**Free fatty acids annotated in human serum from breast cancer patients and healthy controls (reverse-phase LC-MS/MS)**

Serum from women with breast cancer and from healthy volunteers was extracted with methyl tert-butyl ether and methanol and profiled by reverse-phase liquid chromatography with tandem mass spectrometry. Lipids were annotated with LipidIN, a software framework that matches spectra against a large in-silico library of lipid fragmentation patterns and uses retention-time rules to filter false annotations. The names listed are reported for the whole cohort, with no amounts.

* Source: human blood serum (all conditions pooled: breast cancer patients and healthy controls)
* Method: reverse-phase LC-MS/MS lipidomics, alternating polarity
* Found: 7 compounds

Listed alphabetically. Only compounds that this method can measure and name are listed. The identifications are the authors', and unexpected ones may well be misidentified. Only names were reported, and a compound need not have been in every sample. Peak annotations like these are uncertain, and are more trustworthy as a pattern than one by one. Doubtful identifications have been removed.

* Arachidic acid
* Behenic acid
* Heptadecanoic acid
* Lauric acid
* Lignoceric acid
* Myristic acid
* Pentadecanoic acid

Every annotation is a saturated free fatty acid, from lauric acid (12:0) to lignoceric acid (24:0), including the odd-chain pentadecanoic (15:0) and heptadecanoic (17:0) acids. Odd-chain fatty acids in human blood come partly from dietary dairy fat.